DGDG 36:3

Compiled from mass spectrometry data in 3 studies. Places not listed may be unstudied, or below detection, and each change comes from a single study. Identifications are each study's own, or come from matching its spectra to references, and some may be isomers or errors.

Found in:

  seedling (Arabidopsis thaliana)	1 study
  leaf (Solanum lycopersicum)	1 study
  fruit pericarp (Solanum lycopersicum)	1 study
  ocean water column (microbial community)	1 study